**Metabolites detected by GC-MS in Pseudomonas aeruginosa cells incubated in minimal medium**

Pseudomonas aeruginosa cells were incubated for six hours in M9 minimal medium, then washed, extracted with cold methanol, derivatized and profiled by gas chromatography-mass spectrometry. The cells came from the ATCC 27853 reference strain passaged with or without gentamicin, an aminoglycoside antibiotic, and from a carbapenem-resistant clinical isolate incubated with or without added glutamate. Compounds were identified by matching spectra against a reference library, and the list combines all of these conditions.

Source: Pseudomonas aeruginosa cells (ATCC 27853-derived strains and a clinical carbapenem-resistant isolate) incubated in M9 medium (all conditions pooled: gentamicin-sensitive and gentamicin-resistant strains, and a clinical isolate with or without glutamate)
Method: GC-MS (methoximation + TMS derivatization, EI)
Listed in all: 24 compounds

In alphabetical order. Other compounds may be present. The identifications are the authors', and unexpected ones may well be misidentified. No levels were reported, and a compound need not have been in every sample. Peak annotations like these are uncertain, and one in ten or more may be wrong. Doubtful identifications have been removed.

Adenosine
AMP
Aspartic acid
Citric acid
Fumaric acid
Glutamic acid
Glutamine
Glycine
Lactic acid
Lauric acid
Malic acid
Myristic acid
Nicotinamide
Oleic acid
Ornithine
Palmitic acid
Proline
Stearic acid
Succinic acid
Thymine
Tryptophan
Tyrosine
UMP
Valine

Most names belong to core metabolism: the tricarboxylic acid cycle intermediates citrate, succinate, fumarate and malate, amino acids such as glutamate, glutamine, aspartate and proline, and nucleotides such as AMP and UMP. Saturated fatty acids from lauric to stearic acid also appear alongside oleic acid. Library matching of electron-ionization spectra cannot reliably tell apart positional isomers of monounsaturated fatty acids, and glutamate was supplied to some of the cultures.